== Lithocholic acid ==

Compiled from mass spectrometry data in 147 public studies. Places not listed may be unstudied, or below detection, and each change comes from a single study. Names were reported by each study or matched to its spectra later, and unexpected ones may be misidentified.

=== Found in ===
• feces (Homo sapiens)  26 studies
• feces (Mus musculus)  25 studies
• cecal contents (Mus musculus)  13 studies
• blood serum (Homo sapiens)  12 studies
• blood serum (Mus musculus)  8 studies
• blood plasma (Homo sapiens)  6 studies
• colon contents (Mus musculus)  6 studies
• cecal contents (Gallus gallus)  5 studies
• blood serum (Rattus norvegicus)  5 studies
• blood serum (Sus scrofa)  4 studies
• feces (Bos taurus)  3 studies
• blood serum (Bos taurus)  3 studies
• intestinal contents (Mus musculus)  3 studies
• liver (Mus musculus)  2 studies
• blood plasma (Mus musculus)  2 studies
• feces (Rattus norvegicus)  2 studies
• feces (Sus scrofa)  2 studies
• blood plasma (Bos taurus)  1 study
• rumen fluid (Bos taurus)  1 study
• rectal contents (Bos taurus)  1 study
• rectal contents (Capra hircus)  1 study
• feces (Cervus elaphus)  1 study
• feces (Felis catus)  1 study
• umbilical cord blood (Homo sapiens)  1 study
• meconium (Homo sapiens)  1 study
• colorectum (Homo sapiens)  1 study
• colon (Macaca fascicularis)  1 study
• feces (Manis javanica with Manis pentadactyla)  1 study
• hepatocellular carcinoma (Mus musculus)  1 study
• colon (Mus musculus)  1 study
• jejunum (Mus musculus)  1 study
• intestine (Mus musculus)  1 study
• colonic contents (Mus musculus)  1 study
• gut contents (Mus musculus)  1 study
• blood plasma (Oryctolagus cuniculus)  1 study
• blood plasma (Ovis aries)  1 study
• feces (Ovis aries)  1 study
• feces (Panthera tigris altaica)  1 study
• ileal contents (Rattus norvegicus)  1 study
• cecal content (Rattus norvegicus)  1 study
• intestinal contents (Rattus norvegicus)  1 study
• blood plasma (Sus scrofa)  1 study
• cecal content (Sus scrofa)  1 study
• jejunal contents (Sus scrofa with Limosilactobacillus vaginalis)  1 study
• compost (microbial community)  1 study

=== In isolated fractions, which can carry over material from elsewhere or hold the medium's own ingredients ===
• duodenum, mucus (Camelus bactrianus)  1 study
• jejunum, mucus (Camelus bactrianus)  1 study
• ileum, mucus (Camelus bactrianus)  1 study
• proximal colon, mucus (Mus musculus)  1 study
• mid colon, mucus (Mus musculus)  1 study

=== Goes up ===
• human blood plasma; Parkinson's disease vs healthy controls: 1.8x (n=20)
• cecal contents of male ICR mice; Guanxinning tablet (600 mg/kg/d, 6 weeks) vs vehicle, both on a high-fat diet: 3.1x (n=6)
• cecal contents of female C57BL/6N mice; Lactobacillus xujianguonis HT111-2 vs no treatment, both with DSS colitis: 25x (n=6)
• cecal contents of female C57BL/6N mice; Lactobacillus xujianguonis 06-2 vs no treatment, both with DSS colitis: 31x (n=6)
• cecal contents of male C57BL/6J mice; prior calorie restriction vs prior chow diet, both followed by 4 weeks of high-fat diet: 4.2x (n=8)
• cecal contents of male C57BL/6J mice; prior high-fat diet vs prior chow diet, both followed by 4 weeks of high-fat diet: 4x (n=6)
• caecal content of male C57BL/6J mice; high-fat diet vs normal diet, 3 days: 2.6x (n=4)
• caecal content of male C57BL/6J mice; high-fat diet vs normal diet, 6 days: 3.4x (n=5)
• caecal content of male C57BL/6J mice; high-fat diet vs normal diet, 56 days: 1.9x (n=7)
• feces of male C57BL/6 mice; doxorubicin (5 mg/kg weekly, 5 weeks) vs saline: 3.6x (n=8)
• feces of people taking metformin; high vs low responders to metformin: 1.9x (n=23)
• feces of male BALB/c mice; paeonol 50 mg/kg vs vehicle, both with 3% DSS colitis: 15x (n=7)
• feces of male BALB/c mice; paeonol 100 mg/kg vs vehicle, both with 3% DSS colitis: 13x (n=8)
• jejunal contents of neonatal piglets; oral L. vaginalis strain 244 vs PEDV infection alone: 66x (n=3)

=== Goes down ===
• cecal contents of male C57BL/6J mice; high-fat diet vs normal chow, both under normal light/dark cycle: 3.3x (n=6)
• cecal contents of female C57BL/6N mice; DSS-induced colitis vs normal control: 180x (n=6)
• caecal content of male C57BL/6J mice; antibiotics vs untreated, both on high-fat diet for 56 days: 32x (n=7)
• feces of female C57BL/6J mice; vancomycin vs saline, day 7: 740x (n=5)
• rectal feces of Hu sheep lambs; after weaning vs before weaning: 2.7x (n=13)
• feces of mice; antibiotic treatment vs none, both PRV-infected (2 dpi): 20x (n=4)
• feces of male BALB/c mice; 3% DSS colitis (7 days) vs untreated control: 28x (n=8)
• human feces; inflammatory bowel disease vs healthy controls: 13x (n=43)
• feces of female C57BL/6J mice; antibiotic treatment vs untreated: quantified only in control (n=8)
• liver of male C57BL/6 mice; LPS-induced inflammation vs control: 13x (n=6)
• mucus layer scraped from the proximal colon of mice; 4-day antibiotics vs untreated, proximal colon: 17x (n=8)

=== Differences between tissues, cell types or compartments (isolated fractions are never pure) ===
• Mus musculus; colonic vs duodenal contents, control mice: 33x higher (n=6)